== Metabolites detected by DESI mass spectrometry imaging in human lung adenocarcinoma and paired normal lung sections ==

Frozen sections of surgically resected lung from patients with early-stage lung adenocarcinoma were imaged by desorption electrospray ionisation mass spectrometry in negative ion mode. Tumour tissue, normal tissue next to the tumour and distal normal lung were analysed, with neighbouring sections stained with haematoxylin and eosin to define tissue regions. Features were matched to metabolites using reference fragmentation data, and this list covers all tissue types together, so it does not say where each compound sits.

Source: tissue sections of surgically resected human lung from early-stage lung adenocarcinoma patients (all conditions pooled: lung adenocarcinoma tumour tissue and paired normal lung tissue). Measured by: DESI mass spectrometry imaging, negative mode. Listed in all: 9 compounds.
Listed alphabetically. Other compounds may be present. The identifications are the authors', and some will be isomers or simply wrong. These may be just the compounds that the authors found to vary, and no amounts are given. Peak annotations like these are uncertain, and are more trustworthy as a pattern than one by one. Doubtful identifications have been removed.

- Aminobutyric acid
- Aspartic acid
- Fumaric acid
- Glucose
- Glutamic acid
- Histidine
- Lactic acid
- Malic acid
- Phosphoethanolamine

The names are small polar metabolites of central carbon and amino acid metabolism: the tricarboxylic acid cycle intermediates fumarate and malate, lactate and glucose, several amino acids, and the phospholipid precursor phosphoethanolamine. Because imaging assigns compounds mainly by mass, isomers cannot be told apart; aminobutyric acid, for example, may be gamma-aminobutyric acid or another isomer.